== Cer 40:1;O2 ==

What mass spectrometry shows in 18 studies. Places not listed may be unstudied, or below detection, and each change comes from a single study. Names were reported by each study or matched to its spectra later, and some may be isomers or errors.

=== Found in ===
- blood plasma (Homo sapiens)  2 studies
- blood serum (Homo sapiens)  2 studies
- skeletal muscle (Homo sapiens)  1 study
- heart left ventricle (Homo sapiens)  1 study
- breast milk (Homo sapiens)  1 study
- THP-1 macrophages (Homo sapiens)  1 study
- esophageal squamous cell carcinoma cells (Homo sapiens)  1 study
- OVCAR-8 cells (Homo sapiens)  1 study
- 786-O cells (Homo sapiens)  1 study
- gastrocnemius muscle (Mus musculus)  1 study
- blood plasma (Mus musculus)  1 study
- tear fluid (Mus musculus)  1 study
- C2C12 cells (Mus musculus)  1 study
- heart (Mus musculus)  1 study
- inner ear (Mus musculus)  1 study
- brown adipose tissue (Mus musculus)  1 study
- liver (Mus musculus)  1 study

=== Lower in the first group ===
- MMD knockout vs non-targeting control [human OVCAR-8 ovarian carcinoma cells]: 1.8x (n=3)